Title: 1-Methylxanthine

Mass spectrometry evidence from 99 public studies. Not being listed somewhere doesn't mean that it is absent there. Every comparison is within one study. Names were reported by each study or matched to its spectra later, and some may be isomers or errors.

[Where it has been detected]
• feces (Homo sapiens)  26 studies
• blood serum (Homo sapiens)  16 studies
• blood plasma (Homo sapiens)  15 studies
• urine (Homo sapiens)  9 studies
• feces (Mus musculus)  9 studies
• feces (Bos taurus)  2 studies
• saliva (Homo sapiens)  2 studies
• cecal contents (Mus musculus)  2 studies
• rectal contents (Bos taurus)  1 study
• rumen fluid (Bos taurus)  1 study
• blood serum (Bos taurus)  1 study
• leaf (Camellia sinensis)  1 study
• feces (Capra hircus)  1 study
• feces (Felis catus)  1 study
• cecal contents (Gallus gallus)  1 study
• colorectal tumor (Homo sapiens)  1 study
• carotid atherosclerotic plaque (Homo sapiens)  1 study
• cerebrospinal fluid (Homo sapiens)  1 study
• synovial fluid (Homo sapiens)  1 study
• seminal plasma (Homo sapiens)  1 study
• colon (Homo sapiens)  1 study
• bronchial epithelial lining fluid (Homo sapiens)  1 study
• sputum (Homo sapiens)  1 study
• sweat (Homo sapiens)  1 study
• skin (Homo sapiens)  1 study
• colorectum (Homo sapiens)  1 study
• feces (Mus musculus with Rhizopus microsporus)  1 study
• feces (Mus musculus with Saccharomyces boulardii)  1 study
• peritoneal macrophages (Mus musculus)  1 study
• blood plasma (Rattus norvegicus)  1 study
• colon (Rattus norvegicus)  1 study
• feces (Rattus norvegicus)  1 study
• cecal contents (Rattus norvegicus)  1 study

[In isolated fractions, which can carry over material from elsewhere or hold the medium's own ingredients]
• urine, extracellular vesicles (Homo sapiens)  1 study

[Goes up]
• diabetic kidney disease vs controls — fasting blood serum from adults — 3× (n=8)
• 6 months vs baseline (under 16 weeks), vaginally delivered non-allergic infants — feces of human infants at risk of allergy — 2.4× (n=39)
• podophyllotoxin vs control — colonic feces of Sprague-Dawley rats — 11× (n=7)
• high-fat diet vs control diet — feces of mice — 25× (n=3)

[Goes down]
• transplant recipients without GVHD (day 90) vs healthy sibling donors — human EDTA blood plasma from adults in HLA-identical sibling stem cell transplant pairs — 2× (n=30)
• transplant recipients at acute GVHD onset vs healthy sibling donors — human EDTA blood plasma from adults in HLA-identical sibling stem cell transplant pairs — 2.7× (n=26)
• liver cirrhosis vs healthy — human blood serum — 3.1× (n=26)
• symptomatic vs asymptomatic carotid stenosis — human carotid atherosclerotic plaques removed by endarterectomy — 2.6× (n=30)
• white tea vs green tea processing — hot-water extracts of tea shoots (one bud with three leaves) of Camellia sinensis cultivar Fuding Dabaicha — 2.8× (n=6)
• 12 h withering vs fresh leaves — hot-water extracts of tea shoots (one bud with three leaves) of Camellia sinensis cultivar Fuding Dabaicha — 3× (n=3)
• 24 h withering vs fresh leaves — hot-water extracts of tea shoots (one bud with three leaves) of Camellia sinensis cultivar Fuding Dabaicha — 3.8× (n=3)
• white tea (36 h withering, dried) vs fresh leaves — hot-water extracts of tea shoots (one bud with three leaves) of Camellia sinensis cultivar Fuding Dabaicha — 3.5× (n=3)
• acute wound edge day 7 vs unwounded skin — skin biopsies from the lower leg of older human adults — 1.5× (n=13)